**Lipids of mature Arabidopsis thaliana Col-0 seeds, positive-ion lipidomics**

Dry mature seeds of wild-type Arabidopsis thaliana (Col-0) were extracted with chloroform and methanol. The lipid phase was analysed by reverse-phase liquid chromatography and mass spectrometry in positive ionization mode, which favours neutral storage lipids such as triacylglycerols. These plants are the reference for mutants lacking parts of the unfolded protein response, an ER stress pathway that has been proposed to influence seed filling.

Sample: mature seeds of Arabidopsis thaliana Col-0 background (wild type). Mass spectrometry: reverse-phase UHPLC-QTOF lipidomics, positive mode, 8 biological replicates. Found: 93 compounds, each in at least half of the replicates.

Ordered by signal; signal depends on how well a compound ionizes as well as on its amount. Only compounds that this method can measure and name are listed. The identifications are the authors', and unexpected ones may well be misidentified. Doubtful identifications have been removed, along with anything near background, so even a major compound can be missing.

Rank	Name
1	TG 16:0_18:2_20:1
2	TG 18:3_20:1_20:1
3	TG 18:1_18:1_20:1
4	TG 18:2_20:1_20:1
5	TG 18:2_18:3_18:3
6	Sinapine
7	TG 16:0_18:1_20:1
8	TG 16:0_18:1_18:1
9	TG 18:3_20:1_20:2
10	TG 18:1_20:1_20:1
11	TG 18:3_18:3_18:3
12	TG 16:0_16:0_18:2
13	PC 36:4
14	TG 18:0_18:1_20:1
15	TG 16:0_16:0_18:3
16	TG 18:3_18:3_22:1
17	DG 18:2_18:2
18	PC 36:3
19	PC 36:5
20	DG 18:1_18:2
21	DG 18:2_18:3
22	TG 18:2_20:1_22:1
23	PC 34:2
24	TG 16:0_18:0_18:1
25	TG 16:0_16:0_18:1
26	PC 34:3
27	DG 18:2_20:1
28	TG 16:0_18:1_20:0
29	gamma-Tocopherol
30	DG 16:0_18:2
31	DG 18:1_18:1
32	DG 16:0_18:3
33	DG 18:3_20:1
34	PC 36:2
35	PC 38:3
36	PC 36:6
37	DG 18:3_18:3
38	PC 38:4
39	LPC 18:2
40	PC 34:1
41	DG 18:1_20:1
42	TG 18:0_18:1_20:0
43	MG 18:0
44	beta-Sitosterol
45	DG 16:0_18:1
46	MGDG 16:3_18:3
47	SE 29:1/18:3
48	MG 16:0
49	Cer 18:1;O3/24:0;O
50	ASG 29:1;O;Hex;FA 16:0
51	LPC 18:1
52	ASG 29:1;O;Hex;FA 18:1
53	ASG 28:1;O;Hex;FA 16:0
54	DG 18:0_18:1
55	PC 38:5
56	DGDG 18:3_18:3
57	LPC 18:3
58	Campesterol glucoside
59	Campesterol
60	PC 32:3
61	LPC 16:0
62	PC 32:2
63	PG 34:2
64	PC 38:2
65	ASG 29:1;O;Hex;FA 18:3
66	HexCer 18:1;O3/24:1;O
67	DG 18:2_22:1
68	ASG 29:1;O;Hex;FA 18:2
69	Quercitrin
70	HexCer 18:1;O3/16:0;O
71	HexCer 18:1;O3/24:0;O
72	DG 18:3_22:1
73	Cer 18:1;O3/22:0;O
74	DGDG 16:3_18:3
75	DGDG 18:2_18:3
76	Sinapic acid
77	SE 29:2/18:3
78	ASG 28:1;O;Hex;FA 18:1
79	PC 36:1
80	LPC 20:1
81	Quercetin 3,7-dirhamnoside
82	alpha-Tocopherol
83	SE 29:1/18:2
84	Cer 18:1;O3/24:1;O
85	Cer 18:1;O3/26:0;O
86	MGDG 18:3_18:3
87	MGDG 18:2_18:3
88	PI 16:0_18:2
89	ASG 28:1;O;Hex;FA 18:2
90	ASG 28:1;O;Hex;FA 18:3
91	MG 18:2
92	PI 16:0_18:3
93	PI 18:2_18:3

Triacylglycerols, the main seed storage oil, dominate the top of the list. Many carry eicosenoic acid (20:1), a fatty acid characteristic of Arabidopsis and other Brassicaceae seed oils. Sinapine, the choline ester of sinapic acid that accumulates in Brassicaceae seeds, ranks high. Diacylglycerols, gamma-tocopherol, phytosterols and acylated steryl glucosides are also detected; because ionization efficiency differs between classes, ranks compare best within a class.